**Lipidome of human OVCAR-8 ovarian carcinoma cells after CRISPR targeting of MBOAT7 versus a non-targeting guide**

OVCAR-8 ovarian carcinoma cells already carrying a non-targeting sgRNA received a second lentiviral CRISPR vector, either against MBOAT7 or another non-targeting guide, and were kept as bulk edited populations. MBOAT7 is the lysophosphatidylinositol acyltransferase that puts arachidonic acid onto lyso-PI in the remodeling (Lands) cycle, using arachidonoyl-CoA made by ACSL4. Arachidonate-containing phospholipids are the main substrates of the lipid peroxidation that drives ferroptosis. Lipids were measured by reverse-phase LC-MS in positive mode and are annotated by total carbons and double bonds.

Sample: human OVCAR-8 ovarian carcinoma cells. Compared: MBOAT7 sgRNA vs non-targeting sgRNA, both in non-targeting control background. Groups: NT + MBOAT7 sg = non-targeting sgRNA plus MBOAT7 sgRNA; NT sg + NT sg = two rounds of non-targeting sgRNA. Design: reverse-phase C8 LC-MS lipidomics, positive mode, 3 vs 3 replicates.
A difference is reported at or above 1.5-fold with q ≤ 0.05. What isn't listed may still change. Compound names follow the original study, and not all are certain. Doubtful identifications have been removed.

Of 185 compounds compared, 12 were higher and 2 lower in “NT + MBOAT7 sg” than in “NT sg + NT sg”.

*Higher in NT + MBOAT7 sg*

| molecule | fold |
| --- | --- |
| TG 56:10 | 3-fold |
| PI 34:2 | 2.8-fold |
| PI 36:2 | 2.2-fold |
| PI 34:1 | 2.2-fold |
| TG 58:11 | 2.1-fold |
| PI 36:3 | 2-fold |
| CE 22:4 | 1.9-fold |
| TG 48:4 | 1.9-fold |
| TG 50:5 | 1.7-fold |
| PI 36:4 | 1.6-fold |
| CE 22:5 | 1.6-fold |
| TG 56:9 | 1.5-fold |

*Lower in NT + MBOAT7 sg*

| metabolite | fold |
| --- | --- |
| DG 38:4 | 3.2-fold |
| PI 38:4 | 2.2-fold |

PI 38:4, the sum composition usually corresponding to 18:0/20:4 PI, falls, as does DG 38:4. PI species with fewer double bonds (34:1, 34:2, 36:2, 36:3) rise, which fits a failure to move arachidonate onto lyso-PI. Chains are not resolved at this level of annotation, and the edited cells are a bulk population, not a clone.